== CL 16:0_16:0_18:1_18:1 ==

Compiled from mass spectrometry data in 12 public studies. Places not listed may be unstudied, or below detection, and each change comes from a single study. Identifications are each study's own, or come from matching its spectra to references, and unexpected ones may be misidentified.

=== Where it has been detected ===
* cultured cells (Candida albicans) — 2 studies
* heart (Mus musculus) — 2 studies
* colorectal tumor (Homo sapiens) — 1 study
* HepG2 cells (Homo sapiens) — 1 study
* liver (Mus musculus) — 1 study
* cancer-associated adipocytes (Mus musculus) — 1 study
* spleen B cells (Mus musculus) — 1 study
* hepatocytes (Mus musculus) — 1 study
* retina (Mus musculus) — 1 study
* skeletal muscle satellite cells (Ovis aries) — 1 study